**Plasma metabolites in hepatocellular carcinoma compared with benign liver lesions (negative-ion HILIC)**

Blood plasma from patients with histologically confirmed hepatocellular carcinoma was compared with plasma from patients with benign liver lesions. Both groups were profiled by untargeted hydrophilic-interaction LC-MS in negative-ion mode. Hepatocellular carcinoma usually arises in a chronically damaged, often cirrhotic liver, and this can alter bile acid handling.

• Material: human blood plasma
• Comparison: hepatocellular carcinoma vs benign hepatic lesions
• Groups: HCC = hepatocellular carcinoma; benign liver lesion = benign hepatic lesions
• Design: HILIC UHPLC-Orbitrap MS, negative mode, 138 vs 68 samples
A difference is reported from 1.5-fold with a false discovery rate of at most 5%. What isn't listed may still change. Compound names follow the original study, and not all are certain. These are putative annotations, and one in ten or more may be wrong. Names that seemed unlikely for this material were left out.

Of 68 compounds tested, 1 was higher and none lower in “HCC” than in “benign liver lesion”.

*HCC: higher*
• Taurodeoxycholic acid — 3×, 113/137 agree

Taurodeoxycholic acid, a taurine-conjugated secondary bile acid, stands out as higher in the cancer group. Raised plasma bile acids often reflect cirrhosis or cholestasis rather than the tumour itself.